**N-Acetylisoputreanine**

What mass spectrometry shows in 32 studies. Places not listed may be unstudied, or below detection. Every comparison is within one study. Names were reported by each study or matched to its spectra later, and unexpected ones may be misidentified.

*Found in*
blood plasma (Homo sapiens); 9 studies
blood serum (Mus musculus); 4 studies
urine (Homo sapiens); 3 studies
blood serum (Homo sapiens); 3 studies
feces (Homo sapiens); 3 studies
liver (Mus musculus); 3 studies
breast milk (Homo sapiens); 2 studies
brain (Mus musculus); 2 studies
Ramos cells (Homo sapiens); 1 study
skin (Homo sapiens); 1 study
meconium (Homo sapiens); 1 study
leukocytes (Homo sapiens); 1 study
pancreas (Homo sapiens); 1 study
Panc 10.05 cells (Homo sapiens); 1 study
ISE6 cells (Ixodes scapularis); 1 study
ISE6 cells (Ixodes scapularis with Anaplasma phagocytophilum); 1 study
ISE6 cells (Ixodes scapularis with Borrelia burgdorferi); 1 study
ISE6 cells (Ixodes scapularis with Rickettsia buchneri); 1 study
cecal contents (Mus musculus); 1 study
gastrocnemius muscle (Mus musculus); 1 study
blood plasma (Mus musculus); 1 study
placenta (Mus musculus); 1 study
fetal serum (Mus musculus); 1 study
feces (Mus musculus); 1 study
cecal content (Rattus norvegicus); 1 study
blood serum (Rattus norvegicus); 1 study
blood serum (Sus scrofa); 1 study
heart (Sus scrofa); 1 study

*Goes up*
transplant recipients without GVHD (day 90) vs healthy sibling donors, in human EDTA blood plasma from adults in HLA-identical sibling stem cell transplant pairs: 1.8x (n=30)
antibiotic treatment vs untreated, in feces of female C57BL/6J mice: 2.5x (n=8)

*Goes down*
ultra-processed diet vs unprocessed diet (2 weeks each, crossover), in fasting blood plasma of adults in an inpatient feeding trial: 1.6x (n=20)
ultra-processed diet vs unprocessed diet (2 weeks each, crossover), in urine (spot and 24-h) of adults in an inpatient feeding trial: 1.5x (n=20)